== Metabolites in uterine flushing fluid from women with benign ovarian tumors (reverse-phase LC-MS, negative mode, second cohort) ==

Saline flushes of the uterine cavity were collected through a catheter from gynecological patients, here women with benign ovarian tumors, in a second sample set. After methanol precipitation of proteins, the extracts were profiled by untargeted reverse-phase liquid chromatography–mass spectrometry in negative ion mode. Uterine fluid was chosen because it may reflect the state of the nearby fallopian tubes and ovaries.

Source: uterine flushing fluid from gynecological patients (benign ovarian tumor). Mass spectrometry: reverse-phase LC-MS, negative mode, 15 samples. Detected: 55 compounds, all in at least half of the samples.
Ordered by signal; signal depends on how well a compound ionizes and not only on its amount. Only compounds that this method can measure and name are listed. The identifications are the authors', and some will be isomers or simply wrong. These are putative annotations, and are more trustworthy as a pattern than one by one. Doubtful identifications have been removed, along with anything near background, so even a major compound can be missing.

Oleic acid; Arachidonic acid; LPC 16:0; LPE 20:4; p-Cresol sulfate; LPC 18:0; LPE 18:2; Tryptophan.
LPE 22:6; LPC 18:1; N-Acetyltryptophan: found in 11 of 15; CMPF; Docosahexaenoic acid; N-Acetylneuraminic acid; Uridine; Phenol sulfate.
LPE 16:0; CMP; LPC 18:2; 2-Phosphoglyceric acid or 3-Phosphoglyceric acid; LPE 18:0; FA 20:3; LPE 18:1; Pantothenic acid.
LPC 20:4; 3-Hydroxydodecanoic acid; PC 16:1_18:0; Myristic acid; Indoxyl sulfate; FA 22:5; Lauric acid; Biliverdin.
N-Acetylmethionine; LPC 16:1; FA 20:2; gamma-Glu-Val; Cortisol; Val-Ile; 4-Pyridoxic acid; Thymidine.
5-Hydroxyindoleacetic acid; Thr-Phe; LPC 20:3; Trp-Ile; N-Acetylhistidine; LPC 14:0: found in 14 of 15; Guanosine; CAR 6:0: found in 12 of 15.
Val-Val; N-Acetylglutamic acid; Catechol sulfate: found in 13 of 15; Mannose; N-Acetylasparagine; 3-Methoxy-4-hydroxyphenylglycol sulfate: found in 10 of 15; Biotin.

Free fatty acids, mainly oleic and arachidonic acid, and lysophospholipids lead the list. Circulating solutes such as the gut-microbial sulfate conjugates p-cresol sulfate, phenol sulfate and indoxyl sulfate, and the furan fatty acid metabolite CMPF, are also detected, which suggests that part of the fluid comes from blood plasma.